Title: PI 16:0_16:0

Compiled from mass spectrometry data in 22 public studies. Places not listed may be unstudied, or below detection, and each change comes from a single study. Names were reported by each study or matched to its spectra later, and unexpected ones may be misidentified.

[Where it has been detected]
* cultured cells (Candida albicans): 2 studies
* HCCLM3 cells (Homo sapiens): 1 study
* HEK293T cells (Homo sapiens): 1 study
* colorectal tumor (Homo sapiens): 1 study
* HEC-1-B cells (Homo sapiens): 1 study
* 786-O xenograft tumor (Homo sapiens with Mus musculus): 1 study
* saliva (Homo sapiens): 1 study
* urine (Homo sapiens): 1 study
* blood plasma (Homo sapiens): 1 study
* PANC-1 cells (Homo sapiens): 1 study
* SW1990 cells (Homo sapiens): 1 study
* breast cancer cell lines (Homo sapiens): 1 study
* heart (Mus musculus): 1 study
* skin wound (Mus musculus): 1 study
* skin (Mus musculus): 1 study
* tear fluid (Mus musculus): 1 study
* milk (Mus musculus): 1 study
* blood serum (Mus musculus): 1 study
* testis (Mus musculus): 1 study
* cultured cells (Mycolicibacterium smegmatis): 1 study
* blubber (Tursiops truncatus): 1 study
* berry (Vitis vinifera): 1 study

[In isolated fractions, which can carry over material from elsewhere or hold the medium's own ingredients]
* brain, synaptic junctions (Mus musculus): 1 study

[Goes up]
* Rhein hydrogel vs vehicle — biofilm-infected diabetic skin wound tissue of C57BL/6J mice — 3.4× (n=3)
* JTC801 (3.5 µM, 12 h) vs untreated — human SW1990 pancreatic cancer cells — 2.9× (n=6)